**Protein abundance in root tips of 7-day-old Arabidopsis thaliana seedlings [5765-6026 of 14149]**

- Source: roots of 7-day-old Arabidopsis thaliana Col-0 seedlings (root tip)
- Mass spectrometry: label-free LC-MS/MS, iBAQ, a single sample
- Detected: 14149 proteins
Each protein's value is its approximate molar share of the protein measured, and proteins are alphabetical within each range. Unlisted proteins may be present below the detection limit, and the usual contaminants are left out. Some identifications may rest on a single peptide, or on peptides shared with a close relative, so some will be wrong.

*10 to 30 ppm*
symbol	accession	protein name
AATL1	Q9SX98	Lysine histidine transporter-like 8
ABCC10	Q9LYS2	ABC transporter C family member 10
ACD22.3	Q84K79	Alpha-crystallin domain-containing protein 22.3
ACR3	O49285	ACT domain-containing protein ACR3
AGAL2	Q8RX86	Alpha-galactosidase 2
AGD3	Q5W7F2	ADP-ribosylation factor GTPase-activating protein AGD3
AIP1-1	Q9ZU34	Actin-interacting protein 1-1
ALA11	Q9SAF5	Probable phospholipid-transporting ATPase 11
ALA3	Q9XIE6	Phospholipid-transporting ATPase 3
AP3M	F4I562	AP-3 complex subunit mu
APS3	O23324	ATP-sulfurylase 3, chloroplastic
APUM23	Q9C552	Pumilio homolog 23
ARF8	Q9FGV1	Auxin response factor 8
ARID5	Q0WNR6	AT-rich interactive domain-containing protein 5
ARP9	Q9LSW2	Actin-related protein 9
ASY2	F4JTJ9	Meiosis-specific protein ASY2
At1g03250	AT1G03250	R3H domain protein
At1g04200	AT1G04200	Dymeclin
At1g04780	AT1G04780	(thale cress) hypothetical protein
At1g07080	AT1G07080	At1g07080/F10K1_15
At1g07310	AT1G07310	Calcium-dependent lipid-binding (CaLB domain) family protein
AT1G07705	AT1G07705	
At1g11200	AT1G11200	Organic solute transporter ostalpha protein (DUF300)
At1g11390	AT1G11390	Protein kinase superfamily protein
At1g14340	AT1G14340	(thale cress) hypothetical protein
At1g15280	AT1G15280	Uncharacterized protein At1g15280
At1g15350	AT1G15350	Gag1-like clamp domain-containing protein
At1g16000	AT1G16000	GAG1At protein
At1g16560	AT1G16560	Post-GPI attachment to proteins factor 3
At1g22060	AT1G22060	Sporulation-specific protein
At1g22660	AT1G22660	Polynucleotide adenylyltransferase family protein
At1g27900	Q93Y16	Probable pre-mRNA-splicing factor ATP-dependent RNA helicase DEAH4
AT1G29820	AT1G29820	
At1g33780	AT1G33780	Electron transporter, putative (DUF179)
At1g45015	AT1G45015	MD-2-related lipid recognition domain-containing protein
At1g47380	Q9FX08	Probable protein phosphatase 2C 12
At1g48570	AT1G48570	RanBP2-type domain-containing protein
At1g52320	AT1G52320	Kinesin-like protein
At1g55450	AT1G55450	S-adenosyl-L-methionine-dependent methyltransferases superfamily protein
At1g55880	AT1G55880	cysteine synthase
At1g56080	AT1G56080	(thale cress) hypothetical protein
At1g61670	AT1G61670	Lung seven transmembrane receptor family protein
AT1G61990	AT1G61990	
At1g66900	AT1G66900	(thale cress) hypothetical protein
At1g71080	AT1G71080	(thale cress) hypothetical protein
At1g72170	AT1G72170	MICOS complex subunit Mic10
At1g74280	AT1G74280	Alpha/beta-Hydrolases superfamily protein
At1g74840	AT1G74840	AT1G74840 protein
At1g75620	AT1G75620	Aldehyde oxidase GLOX
At1g76060	AT1G76060	Uncharacterized protein At1g76060
At1g77020	AT1G77020	DNAJ heat shock N-terminal domain-containing protein
At1g77260	Q94KE1	Probable methyltransferase PMT10
At1g78520	AT1G78520	Carbohydrate-binding X8 domain superfamily protein
At1g80180	Q9SSC1	MAPK kinase substrate protein At1g80180
AT2G01710	AT2G01710	
At2g03270	AT2G03270	DNA helicase
At2g03480	Q3EC77	Probable methyltransferase PMT5
At2g11000	AT2G11000	Uncharacterized protein At2g11000
At2g16860	AT2G16860	Pre-mRNA-splicing factor SYF2
At2g19970	AT2G19970	At2g19970
At2g20010	AT2G20010	Gls protein (DUF810)
At2g23890	AT2G23890	Uncharacterized protein At2g23890
At2g26200	AT2G26200	Methyltransferase type 12 domain-containing protein
At2g30320	O22928	Putative tRNA pseudouridine synthase
At2g33600	AT2G33600	CRL2
At2g34310	AT2G34310	Uncharacterized protein
At2g36480	AT2G36480	Uncharacterized protein At2g36480
At2g36885	AT2G36885	Expressed protein
At2g38000	AT2G38000	Chaperone protein dnaJ-like protein
At2g39670	AT2G39670	Radical SAM superfamily protein
At2g48020	P93051	Sugar transporter ERD6-like 7
At3g03560	AT3G03560	Uncharacterized protein
At3g06770	AT3G06770	Pectin lyase-like superfamily protein
At3g13990	AT3G13990	GBF-interacting protein 1 N-terminal domain-containing protein
AT3G15480	AT3G15480	
At3g25700	AT3G25700	Eukaryotic aspartyl protease family protein
At3g26990	AT3G26990	At3g26990
At3g29635	AT3G29635	Anthocyanin acyltransferase-like protein
At3g44620	AT3G44620	acid phosphatase
At3g51620	AT3G51620	Uncharacterized protein At3g51620
At3g53190	Q9SCP2	Probable pectate lyase 12
At3g54826	AT3G54826	DNL-type domain-containing protein
At3g56510	AT3G56510	RRM domain-containing protein
AT3G57630	AT3G57630	
At3g61480	AT3G61480	Quinoprotein amine dehydrogenase, beta chain-like RIC1-like guanyl-nucleotide exchange factor
At3g61690	AT3G61690	Uncharacterized protein
At4g01210	AT4G01210	Uncharacterized protein AT4g01210
At4g04670	Q8W4K1	tRNA wybutosine-synthesizing protein 2/3/4
At4g09040	AT4G09040	Uncharacterized protein AT4g09040
At4g09630	AT4G09630	Transmembrane protein (DUF616)
At4g09770	AT4G09770	TRAF-like family protein
At4g10110	AT4G10110	At4g10100
At4g10955	Q680C0	GDSL esterase/lipase At4g10955
At4g15010	AT4G15010	AT4G15010 protein
At4g15545	Q93W28	Uncharacterized protein At4g15545
At4g17650	AT4G17650	(thale cress) hypothetical protein
At4g22360	AT4G22360	SWIB complex BAF60b domain-containing protein
At4g23540	AT4G23540	ARM repeat superfamily protein
At4g24880	AT4G24880	Snurportin-1
At4g25660	AT4G25660	At4g25660
At4g28360	AT4G28360	Large ribosomal subunit protein uL22c
At4g30060	AT4G30060	(thale cress) hypothetical protein
At4g31930	AT4G31930	Mitochondrial glycoprotein family protein
At4g32610	AT4G32610	Copper ion binding protein
At4g36210	AT4G36210	Transmembrane/coiled-coil protein (DUF726)
At4g38370	AT4G38370	Phosphoglycerate mutase family protein
At5g01230	AT5G01230	Putative tRNA (cytidine(32)/guanosine(34)-2'-O)-methyltransferase
AT5G01250	AT5G01250	
AT5G01430	AT5G01430	
At5g05710	AT5G05710	PH domain-containing protein
At5g10020	Q0WR59	Probable inactive receptor kinase At5g10020
At5g14450	Q9LY84	GDSL esterase/lipase At5g14450
At5g14710	AT5G14710	(thale cress) hypothetical protein
At5g15680	AT5G15680	(thale cress) hypothetical protein
At5g16890	AT5G16890	Exostosin family protein
At5g18800	Q8LGE7	NADH dehydrogenase [ubiquinone] 1 alpha subcomplex subunit 8-B
At5g19100	AT5G19100	Eukaryotic aspartyl protease family protein
At5g19630	AT5G19630	Alpha/beta-Hydrolases superfamily protein
At5g20970	AT5G20970	HSP20-like chaperones superfamily protein
At5g22080	AT5G22080	Chaperone DnaJ-domain superfamily protein
At5g24100	Q9FL63	Inactive leucine-rich repeat receptor-like serine/threonine-protein kinase At5g24100
At5g24490	AT5G24490	30S ribosomal protein
At5g24810	AT5G24810	ABC1 family protein
At5g27490	AT5G27490	Protein YIP
At5g28220	AT5G28220	ER membrane protein complex subunit 2
At5g36290	Q93Y38	GDT1-like protein 3
At5g39840	F4KFV7	DExH-box ATP-dependent RNA helicase DExH18, mitochondrial
At5g39900	Q9FLE4	Translation factor GUF1 homolog, mitochondrial
At5g40670	P57758	Cystinosin homolog
At5g42470	AT5G42470	BRISC and BRCA1-A complex member 2
At5g43910	AT5G43910	PfkB-like carbohydrate kinase family protein
At5g45210	AT5G45210	Disease resistance protein (TIR-NBS-LRR class) family
At5g47940	AT5G47940	40S ribosomal protein S27
At5g49400	AT5G49400	(thale cress) hypothetical protein
At5g49950	AT5G49950	Alpha/beta-Hydrolases superfamily protein
At5g53540	AT5G53540	AAA+ ATPase domain-containing protein
At5g55050	Q9FIA1	GDSL esterase/lipase At5g55050
At5g55960	AT5G55960	Transmembrane protein 245
At5g58300	Q9LVM0	Probable inactive receptor kinase At5g58300
At5g58730	Q93Z01	Inositol 3-kinase
At5g59210	AT5G59210	Myosin heavy chain-like protein
At5g60700	AT5G60700	(thale cress) hypothetical protein
At5g62950	AT5G62950	DNA-directed RNA polymerase III subunit RPC9
At5g63280	AT5G63280	(thale cress) hypothetical protein
At5g65910	AT5G65910	BSD domain-containing protein
ATG4B	Q9M1Y0	Cysteine protease ATG4b
ATG8E	Q8S926	Autophagy-related protein 8e
ATMAP4K	AT1G53165	
BAG1	Q9LIB3	BAG family molecular chaperone regulator 8, chloroplastic
BASS6	Q8VYY4	Probable sodium/metabolite cotransporter BASS6, chloroplastic
BGAL3	Q9SCV9	Beta-galactosidase 3
BRCC36A	AT1G80210	
BXL2	Q94KD8	Probable beta-D-xylosidase 2
CALS12	Q9ZT82	Callose synthase 12
CAN2	F4IH31	Staphylococcal-like nuclease CAN2
CBP60B	Q9FKL6	Calmodulin-binding protein 60 B
CBSDUF2	Q4V3C7	DUF21 domain-containing protein At4g14230
CENH3	Q8RVQ9	Histone H3-like centromeric protein CENH3
CER16	F4K8S5	Protein ECERIFERUM 16
CHR12	F4J9M5	Probable ATP-dependent DNA helicase CHR12
CPK32	Q6NLQ6	Calcium-dependent protein kinase 32
CSN5B	Q9FVU9	COP9 signalosome complex subunit 5b
CSTF77	Q8GUP1	Cleavage stimulation factor subunit 77
CuAOalpha3	F4IAX1	Amine oxidase [copper-containing] alpha 3, peroxisomal
CXE16	Q8LED9	Probable carboxylesterase 16
CYCT1-5	Q9FKE6	Cyclin-T1-5
CYP71B26	Q9LTL0	Cytochrome P450 71B26
CYSTM12	Q6NN03	Protein CYSTEINE-RICH TRANSMEMBRANE MODULE 12
DAAT	Q8L493	D-amino-acid transaminase, chloroplastic
DELTA-ADR	Q9C744	AP-3 complex subunit delta
DLD	Q94AX4	D-lactate dehydrogenase [cytochrome], mitochondrial
DRT111	P42698	DNA-damage-repair/toleration protein 111
ELF5	Q9LV14	Protein EARLY FLOWERING 5
emb1303	AT1G56200	
EMB2756	AT1G34550	
EML1	Q9C7C4	Protein EMSY-LIKE 1
ERDJ3A	Q9SR96	DnaJ protein ERDJ3A
ETFQO	O22854	Electron transfer flavoprotein-ubiquinone oxidoreductase, mitochondrial
ETG1	Q501D5	Mini-chromosome maintenance complex-binding protein
EXPA7	Q9LN94	Expansin-A7
FAO4B	Q94BP3	Long-chain-alcohol oxidase FAO4B
FH	Q9ZR07	Frataxin, mitochondrial
FK	Q9LDR4	Delta(14)-sterol reductase
GC2	B0F9L7	Golgin candidate 2
GCP3	Q9FG37	Gamma-tubulin complex component 3
GDP1	Q940M0	G-patch domain-containing protein 1
GNT2	Q9FT88	Alpha-1,6-mannosyl-glycoprotein 2-beta-N-acetylglucosaminyltransferase
GRXC5	Q8GWS0	Glutaredoxin-C5, chloroplastic
HGL1	AT3G23640	
HMGCL	O81027	Hydroxymethylglutaryl-CoA lyase, mitochondrial
HSL1	Q9SGP2	Receptor-like protein kinase HSL1
HST1	Q0WP44	Protein HASTY 1
IYO	Q8GYU3	Transcriptional elongation regulator MINIYO
KAS	Q8L3X9	3-oxoacyl-[acyl-carrier-protein] synthase, mitochondrial
KEG	Q9FY48	E3 ubiquitin-protein ligase KEG
KIN14A	Q9LX99	Kinesin-like protein KIN-14A
KO	Q93ZB2	Ent-kaurene oxidase, chloroplastic
LARP1B	Q8RWR2	La-related protein 1B
LCV2	Q9C8C1	Protein LIKE COV 2
LPXC5	AT1G25210	
LSG1-1	Q9SHS8	GTPase LSG1-1
MAP1D	Q9FV50	Methionine aminopeptidase 1D, chloroplastic/mitochondrial
MBD11	Q9LW00	Methyl-CpG-binding domain-containing protein 11
MED10B	F4HPA7	Mediator of RNA polymerase II transcription subunit 10b
MED30	Q9FMV4	Mediator of RNA polymerase II transcription subunit 30
MED4	Q9LZ00	Mediator of RNA polymerase II transcription subunit 4
MED9	Q8RWA2	Mediator of RNA polymerase II transcription subunit 9
MIK2	Q8VZG8	MDIS1-interacting receptor like kinase 2
MUR3	Q7XJ98	Xyloglucan galactosyltransferase MUR3
NAPRT2	Q84WV8	Nicotinate phosphoribosyltransferase 2
NCED3	Q9LRR7	9-cis-epoxycarotenoid dioxygenase NCED3, chloroplastic
NPF2.5	Q9M172	Protein NRT1/ PTR FAMILY 2.5
NUP133	F4IGA5	Nuclear pore complex protein NUP133
NUP88	Q9FFK6	Nuclear pore complex protein NUP88
NUP93B	F4J284	Nuclear pore complex protein NUP93B
PAGR	Q9LIN9	Protein PECTIC ARABINOGALACTAN SYNTHESIS-RELATED
PAH2	Q9FMN2	Phosphatidate phosphatase PAH2
PAPS1	Q9LMT2	Nuclear poly(A) polymerase 1
PDPK2	Q4V3C8	3-phosphoinositide-dependent protein kinase 2
PFK4	Q9FKG3	ATP-dependent 6-phosphofructokinase 4, chloroplastic
PFP-BETA2	F4JGR5	Pyrophosphate--fructose 6-phosphate 1-phosphotransferase subunit beta 2
PHT1-4	Q96303	Inorganic phosphate transporter 1-4
PIRL5	Q5G5E0	Plant intracellular Ras-group-related LRR protein 5
PIS1	Q8LBA6	CDP-diacylglycerol--inositol 3-phosphatidyltransferase 1
PLC4	Q944C1	Phosphoinositide phospholipase C 4
PNC1	Q9MA90	Peroxisomal adenine nucleotide carrier 1
POT7	Q9FY75	Potassium transporter 7
PUX9	Q4V3D3	Plant UBX domain-containing protein 9
RALFL22	Q9MA62	Protein RALF-like 22
RD29A	Q06738	Low-temperature-induced 78 kDa protein
RLP4	F4HWL3	Receptor-like protein 4
RNJ	Q84W56	Ribonuclease J
RPA1A	Q9SKI4	Replication protein A 70 kDa DNA-binding subunit A
RRF	Q9M1X0	Ribosome-recycling factor, chloroplastic
RSA1	F4IS91	Protein SHORT ROOT IN SALT MEDIUM 1
SEOA	Q93XX2	Protein SIEVE ELEMENT OCCLUSION A
SIRB	Q84JH7	Sirohydrochlorin ferrochelatase, chloroplastic
SNL5	Q9XIE1	Paired amphipathic helix protein Sin3-like 5
SPPL1	Q93Z32	Signal peptide peptidase-like 1
SRT2	Q94AQ6	NAD-dependent protein deacylase SRT2
SSL7	Q9SD04	Protein STRICTOSIDINE SYNTHASE-LIKE 7
STP13	Q94AZ2	Sugar transport protein 13
SUS3	Q9M111	Sucrose synthase 3
TBL35	Q8RXQ1	Protein trichome birefringence-like 35
TH1	Q5M731	Thiamine biosynthetic bifunctional enzyme TH1, chloroplastic
TIC20-II	O82251	Protein TIC 20-II, chloroplastic
TIM21	Q1G3L1	Probable mitochondrial import inner membrane translocase subunit TIM21
TMKL1	P33543	Putative kinase-like protein TMKL1
TMN5	F4HW17	Transmembrane 9 superfamily member 5
TOL5	Q9FFQ0	TOM1-like protein 5
TOM2A	Q9C5W7	Tobamovirus multiplication protein 2A
TOR	Q9FR53	Serine/threonine-protein kinase TOR
TRM10	AT5G47680	
TRX7	Q9XIF4	Thioredoxin H7
TSO2	Q9LSD0	Ribonucleoside-diphosphate reductase small chain C
UBC1	P25865	Ubiquitin-conjugating enzyme E2 1
UGT76C4	Q9FI98	UDP-glycosyltransferase 76C4
UGT79B2	Q9T080	UDP-glycosyltransferase 79B2
URGT2	Q9LPU2	UDP-rhamnose/UDP-galactose transporter 2
VPS36	Q9FF81	Vacuolar protein sorting-associated protein 36
XYN2	O80596	Endo-1,4-beta-xylanase 2
ZW10	O48626	Centromere/kinetochore protein zw10 homolog